# Polar metabolites in blood plasma of Finnish children followed from infancy for type 1 diabetes risk

Non-fasting plasma was collected repeatedly between about 3 and 36 months of age from children in a Finnish birth cohort who carry HLA genotypes conferring risk of type 1 diabetes. The children include those who later developed type 1 diabetes, those who developed islet autoantibodies without progressing to diabetes, and autoantibody-negative controls, matched for HLA risk, sex and period of birth. Polar metabolites were extracted in methanol, chemically derivatised and measured by two-dimensional gas chromatography with time-of-flight mass spectrometry.

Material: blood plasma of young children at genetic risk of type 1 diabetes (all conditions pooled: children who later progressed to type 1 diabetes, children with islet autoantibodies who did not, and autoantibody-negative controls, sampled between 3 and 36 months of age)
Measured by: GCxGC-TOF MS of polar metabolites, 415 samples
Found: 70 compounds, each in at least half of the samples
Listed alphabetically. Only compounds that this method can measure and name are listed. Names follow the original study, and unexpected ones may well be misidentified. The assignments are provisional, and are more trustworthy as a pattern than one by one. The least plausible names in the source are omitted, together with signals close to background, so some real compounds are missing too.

1,5-Anhydrohexitol
2,3-Dihydroxybutyric acid (tentative)
2,4-Dihydroxybutanoic acid
2-Hydroxy-3-methylbutyric acid
2-Hydroxybutyric acid
3,4,5-Trihydroxypentanoic acid
3,4-Dihydroxybutyric acid
3-Hydroxybutyric acid
3-Hydroxyisovaleric acid
4-Hydroxybutyric acid
4-Hydroxyphenyllactic acid
9-Tetradecenoic acid
Alanine
alpha-Tocopherol
Aminomalonic acid
Arabinose (tentative)
Arachidic acid
Arachidonic acid
Aspartic acid
Azelaic acid
Capric acid
Caprylic acid
Cholesterol
cis-Aconitic acid
Citraconic acid
Creatinine
Docosahexaenoic acid
Ethanolamine
FA 20:1
Fumaric acid
Glucose
Glutamic acid
Glyceric acid
Glycine
Glycolic acid
Heptanoic acid
Hydroxyproline
Indole-3-acetic acid
Isoleucine
Itaconic acid
Ketoleucine [detected in 411 of 415]
Lactic acid
Lauric acid
Leucine
Linoleic acid
Malic acid
Methionine
MG 16:0
MG 18:1
Monostearin
Nonadecanoic acid
Octadecanol
Oleic acid
Palmitic acid
Palmitoleic acid
Pentadecanoic acid
Phenylalanine
Proline
Pyroglutamic acid
Pyruvic acid
Ribonic acid
Serine
Stearic acid
Stigmasterol
Succinic acid
Threonic acid
Threonine
Tryptophan
Tyrosine
Valine

The detected compounds span amino acids, medium- and long-chain fatty acids, monoacylglycerols, organic and hydroxy acids, sugars and sugar alcohols, and sterols, the classes that gas chromatography of derivatised plasma typically captures. Several are partly of gut microbial or dietary origin, such as indole-3-acetic acid, 4-hydroxyphenyllactic acid and the plant sterol stigmasterol. Because samples were taken without fasting from growing infants, levels of diet-linked compounds such as glucose and fatty acids are expected to vary with feeding and age. The 415 samples are repeated draws from 120 children at up to six ages, so they are not independent replicates.